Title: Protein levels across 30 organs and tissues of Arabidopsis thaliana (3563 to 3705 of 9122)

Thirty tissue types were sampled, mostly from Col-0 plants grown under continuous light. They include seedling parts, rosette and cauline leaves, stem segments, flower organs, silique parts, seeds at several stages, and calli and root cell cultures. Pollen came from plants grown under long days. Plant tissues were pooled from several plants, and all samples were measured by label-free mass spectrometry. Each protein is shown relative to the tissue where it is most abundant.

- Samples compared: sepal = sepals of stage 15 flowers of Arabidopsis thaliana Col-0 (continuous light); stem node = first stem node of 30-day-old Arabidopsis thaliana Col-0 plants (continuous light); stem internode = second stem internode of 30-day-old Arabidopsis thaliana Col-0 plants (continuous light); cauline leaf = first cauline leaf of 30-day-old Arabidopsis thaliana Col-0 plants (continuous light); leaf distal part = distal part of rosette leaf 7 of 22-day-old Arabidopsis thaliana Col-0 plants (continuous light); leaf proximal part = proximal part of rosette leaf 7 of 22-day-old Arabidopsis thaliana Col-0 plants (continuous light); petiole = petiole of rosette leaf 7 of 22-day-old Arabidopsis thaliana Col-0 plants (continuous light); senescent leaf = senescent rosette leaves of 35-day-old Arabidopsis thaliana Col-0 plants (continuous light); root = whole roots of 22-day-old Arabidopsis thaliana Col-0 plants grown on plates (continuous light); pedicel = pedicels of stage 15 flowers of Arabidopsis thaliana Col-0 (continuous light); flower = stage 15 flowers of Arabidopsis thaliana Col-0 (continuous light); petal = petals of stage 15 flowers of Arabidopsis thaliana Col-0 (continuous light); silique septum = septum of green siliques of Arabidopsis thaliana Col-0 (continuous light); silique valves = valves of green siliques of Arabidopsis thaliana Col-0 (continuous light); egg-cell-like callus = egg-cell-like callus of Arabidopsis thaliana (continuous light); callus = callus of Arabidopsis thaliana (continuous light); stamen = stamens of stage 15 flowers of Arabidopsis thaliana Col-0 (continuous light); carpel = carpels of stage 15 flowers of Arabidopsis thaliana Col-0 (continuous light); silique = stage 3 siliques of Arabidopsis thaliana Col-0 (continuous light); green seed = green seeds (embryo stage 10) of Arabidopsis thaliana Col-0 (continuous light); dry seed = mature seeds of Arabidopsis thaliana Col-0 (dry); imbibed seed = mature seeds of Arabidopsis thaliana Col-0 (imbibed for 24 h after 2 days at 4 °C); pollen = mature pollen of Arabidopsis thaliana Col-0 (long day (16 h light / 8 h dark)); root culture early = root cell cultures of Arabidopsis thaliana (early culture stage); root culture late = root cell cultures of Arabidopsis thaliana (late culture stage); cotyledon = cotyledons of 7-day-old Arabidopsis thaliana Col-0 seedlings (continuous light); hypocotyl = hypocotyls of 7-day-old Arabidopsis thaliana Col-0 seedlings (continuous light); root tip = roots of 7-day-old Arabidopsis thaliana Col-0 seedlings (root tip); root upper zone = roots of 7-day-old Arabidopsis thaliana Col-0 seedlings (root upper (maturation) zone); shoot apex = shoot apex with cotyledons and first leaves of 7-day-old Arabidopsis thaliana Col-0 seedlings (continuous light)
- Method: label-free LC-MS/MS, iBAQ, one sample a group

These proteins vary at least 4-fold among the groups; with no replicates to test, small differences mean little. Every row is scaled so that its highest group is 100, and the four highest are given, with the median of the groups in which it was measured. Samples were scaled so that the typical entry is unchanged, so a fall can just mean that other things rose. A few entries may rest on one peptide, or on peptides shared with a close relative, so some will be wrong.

Uncharacterized protein At2g26470 (At2g26470) [AT2G26470]: silique septum (100), pedicel (78), silique valves (55), senescent leaf (8), median of 30 (2); Phosphatidylinositol 4-kinase alpha 1 (PI4KA1) [Q9SXA1]: pollen (100), stamen (15), stem internode (14), silique valves (10), median of 30 (6); Aspartate--tRNA ligase 1, cytoplasmic (At4g26870) [Q8H104]: root culture early (100), pollen (93), egg-cell-like callus (65), root culture late (60), median of 30 (27); Protein LURP-one-related 10 (At3g11740) [Q9SF24]: pollen (100), stamen (22), imbibed seed (7), dry seed (5), median of 18 (<1); Peptidase A1 domain-containing protein (At3g02740) [AT3G02740]: dry seed (100), silique valves (82), silique septum (72), imbibed seed (70), median of 30 (21); Nodulin / glutamate-ammonia ligase-like protein (At3g53180) [AT3G53180]: senescent leaf (100), leaf proximal part (76), root upper zone (68), petiole (61), median of 30 (36); Cytochrome P450 76C1 (CYP76C1) [O64636]: petal (100), imbibed seed (47), dry seed (34), stamen (33), median of 30 (6); Polyketide cyclase/dehydrase and lipid transport superfamily protein (At1g02475) [AT1G02475]: silique valves (100), senescent leaf (83), cauline leaf (80), sepal (55), median of 28 (12); Pumilio homolog 24 (APUM24) [Q9LRZ3]: root culture early (100), root culture late (79), egg-cell-like callus (31), root tip (29), median of 30 (6); Alpha/beta-Hydrolases superfamily protein (At2g18360) [AT2G18360]: green seed (100), root culture early (28), root (28), imbibed seed (15), median of 24 (<1).
Cellulase (Glycosyl hydrolase family 5) protein (At3g26140) [AT3G26140]: carpel (100), flower (60), stem internode (42), stem node (35), median of 23 (<1); Berberine bridge enzyme-like 5 (FOX3) [Q9FZC6]: imbibed seed (100), dry seed (84), senescent leaf (34), root upper zone (12), median of 28 (<1); Eukaryotic translation initiation factor 4B2 (EIF4B2) [Q9SAD7]: pollen (100), root culture early (46), imbibed seed (40), root culture late (38), median of 30 (24); Chaperone protein ClpC2, chloroplastic (CLPC2) [Q9SXJ7]: shoot apex (100), cotyledon (70), egg-cell-like callus (43), pedicel (41), median of 30 (21); Pathogenesis-related protein 1 (At4g33720) [AT4G33720]: root (100), callus (4), root upper zone (1), senescent leaf (<1), median of 5 (1); 4-alpha-glucanotransferase DPE1, chloroplastic/amyloplastic (DPE1) [Q9LV91]: silique valves (100), cauline leaf (94), cotyledon (89), leaf proximal part (82), median of 30 (44); AT4g00090/F6N15_8 (At4g00090) [AT4G00090]: pollen (100), imbibed seed (55), root upper zone (51), stamen (48), median of 30 (24); Protein LHCP TRANSLOCATION DEFECT (LTD) [Q8VY88]: leaf distal part (100), cotyledon (56), leaf proximal part (56), petiole (47), median of 26 (4); Zinc finger (C3HC4-type RING finger) family protein (At3g62970) [AT3G62970]: pollen (100), senescent leaf (4), root culture early (3), silique (3), median of 27 (2); DUF7733 domain-containing protein (At5g23920) [AT5G23920]: cotyledon (100), leaf proximal part (70), senescent leaf (56), hypocotyl (54), median of 28 (17).
AT5G42070: cotyledon (100), leaf proximal part (93), cauline leaf (81), leaf distal part (81), median of 26 (9); 10 kDa chaperonin 1, chloroplastic (CPN10-1) [Q9M1C2]: shoot apex (100), cotyledon (96), leaf distal part (71), root culture early (50), median of 30 (18); Hydroxyproline-rich glycoprotein family protein (At3g03776) [AT3G03776]: petiole (100), pollen (78), root (28), hypocotyl (27), median of 19 (4); Thioredoxin-like protein CXXS1 (CXXS1) [Q8LDI5]: imbibed seed (100), dry seed (78), cauline leaf (63), senescent leaf (56), median of 30 (18); Glutathione S-transferase U22 (GSTU22) [Q8GYM1]: root tip (100), root upper zone (68), root (53), hypocotyl (5), median of 20 (<1); Protein arginine N-methyltransferase 1.5 (PMRT15) [Q8GWT4]: root culture early (100), root tip (59), imbibed seed (58), root culture late (54), median of 30 (27); Probable glutathione peroxidase 5 (GPX5) [Q9LYB4]: leaf proximal part (100), leaf distal part (66), cauline leaf (57), silique valves (52), median of 30 (21); DENN domain and WD repeat-containing protein SCD1 (SCD1) [Q8RXA7]: imbibed seed (100), stem internode (19), pollen (16), cotyledon (15), median of 30 (11); Uncharacterized protein (At5g53895) [AT5G53895]: imbibed seed (100), dry seed (46), hypocotyl (<1), sepal (<1), median of 5 (<1); Uncharacterized protein At2g38710 (At2g38710) [Q9ZVJ2]: dry seed (100), green seed (53), imbibed seed (51), root tip (46), median of 30 (21).
Late embryogenesis abundant protein 49 (At5g53260) [Q9FK15]: imbibed seed (100), dry seed (74), leaf proximal part (6), sepal (2), median of 12 (<1); Non-specific phospholipase C3 (NPC3) [Q9SRQ6]: imbibed seed (100), root (80), callus (71), dry seed (68), median of 30 (9); Peroxidase 7 (PER7) [Q9SY33]: root upper zone (100), root tip (70), root (70), hypocotyl (23), median of 27 (<1); Vesicle-associated protein 1-3 (PVA13) [Q84WW5]: pollen (100), stamen (46), silique septum (42), carpel (37), median of 30 (25); Tyrosine--tRNA ligase 2, cytoplasmic (At1g28350) [F4HWL4]: pollen (100), root tip (48), shoot apex (32), egg-cell-like callus (29), median of 30 (22); Uncharacterized GPI-anchored protein At5g19230 (At5g19230) [Q8GUL8]: root upper zone (100), root tip (74), senescent leaf (74), root (60), median of 30 (6); Ribosomal protein L25/Gln-tRNA synthetase, anti-codon-binding domain-containing protein (At4g23620) [AT4G23620]: root culture early (100), root tip (89), root (59), root upper zone (57), median of 30 (20); AT4G11990: dry seed (100), imbibed seed (47), petiole (8), stem internode (4), median of 30 (<1); bZIP transcription factor 18 (BZIP18) [O22873]: pollen (100), root tip (17), stamen (16), root upper zone (9), median of 29 (2); Chloride channel protein CLC-c (CLC-C) [Q96282]: pollen (100), silique valves (57), stamen (40), silique septum (24), median of 30 (8).
Probable gamma-glutamyl hydrolase 3 (GGH3) [Q9ZV85]: silique valves (100), senescent leaf (43), sepal (29), shoot apex (28), median of 29 (9); Large ribosomal subunit protein uL10x (RPP0C) [P57691]: pollen (100), root culture early (64), imbibed seed (63), dry seed (57), median of 30 (26); Adenylate kinase 2, chloroplastic (At5g47840) [Q9FIJ7]: cauline leaf (100), leaf distal part (98), leaf proximal part (85), cotyledon (82), median of 30 (15); Membrane lipoprotein (At4g17085) [AT4G17085]: egg-cell-like callus (100), root culture early (76), root culture late (63), callus (42), median of 30 (20); Glutathione hydrolase 2 (GGT2) [Q680I5]: green seed (100), imbibed seed (32), dry seed (25), stamen (6), median of 26 (<1); DUF1279 domain-containing protein (At2g20940) [AT2G20940]: callus (100), egg-cell-like callus (93), root culture early (59), senescent leaf (51), median of 30 (16); COP9 signalosome complex subunit 3 (CSN3) [Q8W575]: root culture late (100), root culture early (79), egg-cell-like callus (72), root tip (51), median of 30 (34); Jacalin-related lectin 5 (JAL5) [Q9ZU23]: senescent leaf (100), petiole (80), sepal (62), stem node (55), median of 29 (14); SKP1-like protein 1A (SKP1A) [Q39255]: egg-cell-like callus (100), pollen (79), carpel (55), stamen (53), median of 30 (24); Hexokinase-like 1 protein (At1g47840) [Q9FZG4]: green seed (100), imbibed seed (45), dry seed (34), pollen (25), median of 30 (11).
WD repeat protein (At1g71780) [AT1G71780]: pollen (100), stamen (15), dry seed (11), sepal (9), median of 30 (4); Bifunctional riboflavin kinase/FMN phosphatase (FHY) [Q84MD8]: egg-cell-like callus (100), senescent leaf (49), silique septum (42), silique valves (36), median of 30 (20); FAD synthetase 2, chloroplastic (RIBF2) [Q8VZR0]: root (100), root tip (6), green seed (6), cauline leaf (5), median of 30 (2); Short-chain dehydrogenase TIC 32, chloroplastic (TIC32) [A2RVM0]: root (100), root upper zone (86), green seed (86), callus (82), median of 30 (34); Sks8 (At1g21850) [AT1G21850]: silique valves (100), hypocotyl (64), senescent leaf (56), dry seed (49), median of 30 (30); Expressed protein (At2g38465) [AT2G38465]: dry seed (100), imbibed seed (52), sepal (6), green seed (3), median of 26 (<1); Folate-binding protein 1 (FBP1) [Q94BQ5]: leaf proximal part (100), stem internode (21), pollen (10), pedicel (6), median of 28 (3); Dormancy-associated protein homolog 1 (DRMH1) [P93017]: stem node (100), senescent leaf (95), stem internode (84), root (67), median of 30 (14); Polyadenylate-binding protein RBP47C (RBP47C) [Q9SX79]: root culture early (100), root upper zone (56), root tip (55), shoot apex (42), median of 30 (18); Histone H2B.4 (At2g37470) [Q9ZUS0]: root culture early (100), dry seed (78), imbibed seed (66), root culture late (57), median of 29 (19).
PRA1 family protein B2 (PRA1B2) [Q9SIY7]: cauline leaf (100), root culture early (82), stem internode (81), cotyledon (74), median of 30 (53); ACD32.1 [AT1G06460]: cotyledon (100), petiole (87), silique valves (86), stem node (81), median of 30 (9); Polyadenylate-binding protein 1 (PABN1) [Q93VI4]: egg-cell-like callus (100), root culture late (96), callus (93), root culture early (69), median of 30 (38); Ethanolamine-phosphate cytidylyltransferase (PECT1) [Q9ZVI9]: pollen (100), stamen (48), dry seed (47), imbibed seed (44), median of 30 (20); Rac-like GTP-binding protein ARAC5 (ARAC5) [Q38937]: petal (100), root culture late (71), stem node (66), stem internode (60), median of 29 (43); High mobility group B protein 1 (HMGB1) [O49595]: dry seed (100), imbibed seed (35), silique septum (24), green seed (18), median of 27 (3); NEDD8-activating enzyme E1 regulatory subunit AXR1 (AXR1) [P42744]: egg-cell-like callus (100), root culture late (74), callus (55), root culture early (42), median of 30 (30); Aquaporin TIP4-1 (TIP4-1) [O82316]: root upper zone (100), root (86), root tip (69), hypocotyl (5), median of 15 (4); Probable xyloglucan endotransglucosylase/hydrolase protein 30 (XTH30) [Q38908]: pollen (100), stamen (17), flower (4), petal (3), median of 27 (<1); Outer envelope protein 64, chloroplastic (OEP64) [Q9LVH5]: root culture early (100), root culture late (76), leaf proximal part (52), cauline leaf (51), median of 30 (26).
(thale cress) hypothetical protein (At1g14060) [AT1G14060]: pollen (100), silique (26), carpel (26), root culture early (22), median of 30 (11); (thale cress) hypothetical protein (At1g28680) [AT1G28680]: root upper zone (100), root tip (90), root (61), stem node (36), median of 30 (17); Flotillin-like protein 1 (FLOT1) [Q501E6]: senescent leaf (100), cauline leaf (48), leaf proximal part (26), leaf distal part (9), median of 30 (1); 7-hydroxymethyl chlorophyll a reductase, chloroplastic (HCAR) [Q8GS60]: dry seed (100), silique valves (89), cauline leaf (76), sepal (64), median of 30 (22); 1-aminocyclopropane-1-carboxylate oxidase 5 (At1g77330) [Q0WPW4]: root tip (100), root upper zone (48), root (25), callus (9), median of 26 (1); DEAD-box ATP-dependent RNA helicase 8 (RH8) [Q8RXK6]: pollen (100), root tip (53), carpel (46), callus (46), median of 30 (33); Glucan endo-1,3-beta-glucosidase 2 (At1g66250) [Q9C7U5]: green seed (100), dry seed (70), root culture late (64), callus (60), median of 30 (22); Small ribosomal subunit protein eS4x (RPS4D) [Q8VYK6]: pollen (100), root (62), root upper zone (47), green seed (34), median of 28 (14); Methionine aminopeptidase 1D, chloroplastic/mitochondrial (MAP1D) [Q9FV50]: cotyledon (100), shoot apex (59), leaf distal part (53), leaf proximal part (43), median of 30 (7); Hyccin (At5g21050) [AT5G21050]: pollen (100), stamen (15), flower (3), leaf distal part (2), median of 17 (<1).
Plant invertase/pectin methylesterase inhibitor superfamily protein (At3g62180) [AT3G62180]: pollen (100), stamen (13), silique septum (5), carpel (3), median of 17 (<1); Nodulin-like protein (At5g25940) [AT5G25940]: silique septum (100), senescent leaf (47), stem internode (42), leaf proximal part (41), median of 30 (17); F19K23.2 protein (At1g62070) [AT1G62070]: green seed (100), dry seed (90), imbibed seed (79), callus (2), median of 10 (<1); Bifunctional bis(5'-adenosyl)-triphosphatase/adenylylsulfatase FHIT (FHIT) [F4KEV7]: pollen (100), dry seed (72), imbibed seed (46), egg-cell-like callus (46), median of 30 (17); ceramide glucosyltransferase (At2g19880) [AT2G19880]: pollen (100), stamen (22), root culture early (11), petal (11), median of 30 (3); Protein CHLOROPLAST J-LIKE DOMAIN 1, chloroplastic (CJD1) [Q93WG3]: cauline leaf (100), shoot apex (89), cotyledon (88), leaf distal part (87), median of 30 (22); Beta-myrcene/(E)-beta-ocimene synthase 2, chloroplastic (TPS24) [Q9LRZ6]: sepal (100), flower (53), stamen (53), petal (27), median of 29 (<1); Probable methyltransferase PMT5 (At2g03480) [Q3EC77]: pollen (100), stamen (25), petal (7), flower (6), median of 29 (3); Cytochrome P450 71B6 (CYP71B6) [O65787]: egg-cell-like callus (100), senescent leaf (84), callus (59), silique valves (55), median of 30 (19); Protein GET1 (GET1) [Q1H5D2]: pollen (100), stamen (22), green seed (16), imbibed seed (16), median of 29 (6).
DNA-directed RNA polymerases II, IV and V subunit 11 (NRPB11) [Q38859]: dry seed (100), egg-cell-like callus (86), root culture early (60), silique (56), median of 30 (24); Protein NETWORKED 2C (NET2C) [Q8LPQ1]: pollen (100), stamen (8), flower (1), petal (<1), median of 24 (<1); Zinc finger CCCH domain-containing protein 36 (At3g12130) [Q9C7C3]: callus (100), root culture early (95), root culture late (86), egg-cell-like callus (75), median of 30 (25); Coumaroyl-CoA:anthocyanidin 3-O-glucoside-6''-O-coumaroyltransferase 1 (3AT1) [Q9ZWB4]: senescent leaf (100), silique (26), carpel (13), petiole (11), median of 30 (<1); Probable galactinol--sucrose galactosyltransferase 5 (RFS5) [Q9FND9]: root upper zone (100), hypocotyl (89), root (44), root tip (32), median of 30 (7); DEAD-box ATP-dependent RNA helicase 5 (RH5) [Q9C551]: root culture early (100), root tip (35), carpel (31), root culture late (31), median of 30 (8); Sm-like protein LSM7 (LSM7) [Q9SI54]: egg-cell-like callus (100), dry seed (51), root culture early (49), imbibed seed (41), median of 30 (25); Heavy metal-associated isoprenylated plant protein 39 (HIPP39) [O03982]: silique septum (100), silique valves (44), stem internode (44), green seed (43), median of 29 (15); Putative ALA-interacting subunit 4 (ALIS4) [Q9SA35]: pollen (100), stamen (15), root culture early (3), green seed (<1), median of 21 (<1); Peptidyl-prolyl cis-trans isomerase CYP21-4 (CYP21-4) [Q9C835]: pollen (100), dry seed (85), imbibed seed (75), leaf proximal part (70), median of 30 (35).
4-coumarate--CoA ligase 2 (4CL2) [Q9S725]: root culture late (100), green seed (72), root tip (51), root upper zone (44), median of 30 (6); Clustered mitochondria protein (FMT) [F4J5S1]: root tip (100), root upper zone (95), root culture early (81), shoot apex (74), median of 30 (43); At2g40570 (At2g40570) [AT2G40570]: dry seed (100), imbibed seed (62), green seed (9), root culture early (2), median of 27 (<1); Expansin-A9 (EXPA9) [Q9LZ99]: callus (100), root tip (60), hypocotyl (47), root upper zone (29), median of 29 (3); DUF220 domain-containing protein (At1g23690) [AT1G23690]: pollen (100), stamen (22), petal (3), flower (2), median of 9 (2); Protein STRICTOSIDINE SYNTHASE-LIKE 10 (SSL10) [Q4V3D9]: stem node (100), root culture early (99), callus (96), petiole (96), median of 30 (42); Anamorsin homolog (At5g18400) [Q8L7Z3]: root culture early (100), callus (48), root (46), root upper zone (37), median of 30 (22); Serine carboxypeptidase-like 7 (SCPL7) [Q9SQX6]: silique valves (100), silique septum (75), stem node (63), stem internode (60), median of 30 (7); THO complex subunit 4D (ALY4) [Q6NQ72]: root culture late (100), callus (98), root culture early (63), imbibed seed (53), median of 30 (23); Serine/threonine-protein kinase BRI1-like 1 (BRL1) [Q9ZWC8]: leaf distal part (100), leaf proximal part (76), root culture early (5), egg-cell-like callus (4), median of 27 (<1).
Uncharacterized protein At3g23450 (At3g23450) [AT3G23450]: callus (100), root culture early (43), petal (34), silique septum (29), median of 29 (9); Rho-N domain-containing protein 1, chloroplastic (RHON1) [Q94K75]: shoot apex (100), cotyledon (74), leaf proximal part (72), leaf distal part (61), median of 29 (15); AP-1 complex subunit gamma-2 (At1g60070) [Q9ZUI6]: pollen (100), stem internode (52), stem node (42), stamen (40), median of 30 (28); DnaJ (DUF3353) (At3g51140) [AT3G51140]: shoot apex (100), cauline leaf (94), cotyledon (76), leaf proximal part (63), median of 30 (22); Adenine phosphoribosyltransferase 5 (APT5) [Q9LFP0]: root culture early (100), callus (13), shoot apex (8), root culture late (6), median of 27 (1); Non-specific lipid-transfer protein 12 (LTP12) [Q9SCZ0]: pollen (100), stamen (5); Filament-like plant protein 3 (FPP3) [Q9MA92]: cauline leaf (100), stem internode (7), stem node (5), cotyledon (3), median of 29 (<1); Pre-mRNA-processing-splicing factor 8A (PRP8A) [Q9SSD2]: egg-cell-like callus (100), callus (73), root culture early (70), root culture late (60), median of 30 (31); COBRA-like protein 11 (COBL11) [Q9T045]: pollen (100), stamen (13), senescent leaf (4), flower (3), median of 20 (<1); Disease resistance protein UNI (UNI) [Q940K0]: green seed (100), silique valves (4), sepal (3), root (3), median of 30 (1).
Myosin heavy chain-like protein (At4g03620) [AT4G03620]: pollen (100), stamen (8), flower (2), sepal (2), median of 25 (<1); Pyrophosphate--fructose 6-phosphate 1-phosphotransferase subunit beta 2 (PFP-BETA2) [F4JGR5]: cotyledon (100), cauline leaf (70), leaf distal part (56), leaf proximal part (55), median of 30 (17); Probable hydroxyacylglutathione hydrolase 2, chloroplastic (GLX2-4) [Q8LDW8]: senescent leaf (100), silique valves (80), pollen (76), cauline leaf (74), median of 30 (34); Glycine--tRNA ligase, chloroplastic/mitochondrial 2 (EDD1) [Q8L785]: cotyledon (100), cauline leaf (85), leaf proximal part (80), leaf distal part (78), median of 30 (10); Eukaryotic initiation factor 4A-3 (TIF4A-3) [Q9CAI7]: pollen (100), root tip (38), root upper zone (36), stamen (32), median of 30 (11); AT5G08540: cauline leaf (100), leaf proximal part (94), stem internode (90), silique septum (89), median of 30 (40); Endonuclease 1 (ENDO1) [Q9SXA6]: imbibed seed (100), dry seed (98), stamen (84), silique septum (66), median of 30 (5); 3-phosphoinositide-dependent protein kinase 2 (PDPK2) [Q4V3C8]: pollen (100), stamen (33), flower (9), petal (7), median of 30 (3); Protein WVD2-like 5 (WDL5) [Q94C48]: stem node (100), pollen (74), stem internode (73), pedicel (48), median of 30 (24); Peptidyl-prolyl cis-trans isomerase CYP18-1 (CYP18-1) [Q9LPC7]: root culture early (100), root culture late (81), carpel (49), green seed (47), median of 30 (29).
Protease Do-like 5, chloroplastic (DEGP5) [Q9SEL7]: silique valves (100), cotyledon (70), cauline leaf (67), leaf proximal part (64), median of 30 (19); Heavy metal-associated isoprenylated plant protein 22 (HIPP22) [Q93VP2]: pollen (100), stamen (5), petal (1), green seed (<1), median of 6 (<1); Pyridoxal phosphate homeostasis protein (At1g11930) [AT1G11930]: cotyledon (100), dry seed (93), leaf proximal part (86), pollen (77), median of 30 (45); PITH domain-containing protein At3g04780 (At3g04780) [Q9SQZ9]: root (100), root tip (80), imbibed seed (72), dry seed (66), median of 30 (29); Protein STRUBBELIG-RECEPTOR FAMILY 4 (SRF4) [Q6R2K2]: pollen (100), stamen (19), flower (3), petal (2), median of 27 (<1); Indole-3-acetic acid-amido synthetase GH3.2 (GH3.2) [Q9SZT9]: callus (100), dry seed (3), root culture late (3), silique (2), median of 28 (<1); Alanine-tRNA ligase (At2g45060) [AT2G45060]: pollen (100), dry seed (64), egg-cell-like callus (51), sepal (48), median of 30 (22); At3g17770 (At3g17770) [AT3G17770]: pollen (100), imbibed seed (79), senescent leaf (63), root culture late (63), median of 30 (23); Ammonium transporter 1 member 3 (AMT1-3) [Q9SQH9]: root upper zone (100), root (43), root tip (28), hypocotyl (5), median of 13 (1); Iron-sulfur assembly protein IscA-like 2, mitochondrial (At5g03905) [Q8LCY2]: pollen (100), stamen (31), leaf proximal part (30), callus (28), median of 30 (15).
Protein HIGH CHLOROPHYLL FLUORESCENCE PHENOTYPE 173, chloroplastic (HCF173) [Q8W4D6]: cotyledon (100), shoot apex (96), cauline leaf (75), leaf proximal part (68), median of 30 (9); Neutral ceramidase 2 (NCER2) [Q304B9]: pollen (100), stamen (83), senescent leaf (82), dry seed (69), median of 30 (17); 5'-adenylylsulfate reductase 2, chloroplastic (APR2) [P92981]: leaf distal part (100), cotyledon (93), shoot apex (80), leaf proximal part (55), median of 29 (2).